Metabolites detected in male Sprague-Dawley rat liver by negative-mode untargeted LC-MS

Liver was taken from male Sprague-Dawley rats fed either a normal diet or an 8-week high-fat diet, with or without daily oral dosing of Dendrobium officinale polysaccharide. This polysaccharide, from a medicinal orchid, was being tested as a treatment for diet-induced fatty liver. Tissue extracts were profiled by reversed-phase liquid chromatography with high-resolution mass spectrometry in negative ion mode. The names listed are those reported across all samples together, without amounts.

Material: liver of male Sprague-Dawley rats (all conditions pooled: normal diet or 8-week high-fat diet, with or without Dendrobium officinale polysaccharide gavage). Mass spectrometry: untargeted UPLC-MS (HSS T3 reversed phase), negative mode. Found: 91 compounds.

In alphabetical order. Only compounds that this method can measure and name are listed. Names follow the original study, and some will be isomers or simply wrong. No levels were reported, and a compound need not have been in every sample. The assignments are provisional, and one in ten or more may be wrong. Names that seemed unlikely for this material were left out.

  1-Methylinosine
  13-HODE
  15-HETE
  2-Hydroxy-3-methylbutyric acid
  3,7-Dihydroxycholanoic acid
  3-Hydroxybutyric acid
  4'-Phosphopantothenic acid
  4-Hydroxyphenylacetic acid
  9,10-DiHOME
  Adenylosuccinic acid
  alpha-Muricholic acid
  Arachidic acid
  Arginine
  Asparagine
  CAR 10:0
  Chenodeoxycholic acid
  Cholesterol sulfate
  Cholic acid
  Citric acid
  Citrulline
  Cysteine-glutathione disulfide
  Dihomo-gamma-linolenic acid
  Docosapentaenoic acid
  FA 20:2
  FAD
  FMN
  Fumaric acid
  gamma-Glu-Glu
  gamma-Glu-Leu
  gamma-Glu-Phe
  Glucose 6-phosphate
  Glutamic acid
  Glutamine
  Glutaric acid
  Glyceric acid
  Glycerol 2-phosphate
  Glycerophosphoglycerol
  Glycocholic acid
  Hippuric acid
  Hydroxyphenyllactic acid
  Inosine
  Isoleucine
  Ketoleucine
  Leu-Val
  LPC 16:0
  LPC 18:0
  LPC 18:1
  LPC 18:2
  LPC 18:3
  LPC 20:4
  LPC 20:5
  LPC 22:6
  LPC O-16:0
  LPC P-16:0
  LPE 16:0
  LPE 17:0
  LPE 18:1
  LPE 18:2
  LPE 20:4
  LPE 22:6
  LPE P-18:0
  Lys-Gly
  Malic acid
  Methionine
  N-Acetylalanine
  N-Acetylglucosamine 6-phosphate
  N-Acetylglutamic acid
  Ornithine
  Orotic acid
  Palmitic acid
  Palmitoleic acid
  Pantothenic acid
  PE 18:0_18:2
  PE 18:0_20:4
  Phenylacetylglycine
  Phenylalanine
  Phosphate
  Phosphoethanolamine
  Ribose 1-phosphate
  Sebacic acid
  Suberic acid
  Succinic acid
  Taurine
  Tauro-alpha-muricholic acid
  Taurochenodeoxycholic acid
  Tauroursodeoxycholic acid
  Thymidine
  Tyrosine
  Uridine
  Xanthine
  Xanthosine

The list covers core hepatic metabolism: TCA cycle intermediates (citrate, succinate, fumarate, malate), urea cycle amino acids (arginine, citrulline, ornithine) and flavin cofactors (FAD, FMN). Bile acids are well represented, including free and taurine- or glycine-conjugated forms as well as the muricholic acids typical of rodents. Many lysophosphatidylcholines and lysophosphatidylethanolamines were also detected. Because the diets and treatments are pooled, the list does not show which compounds depend on diet or treatment.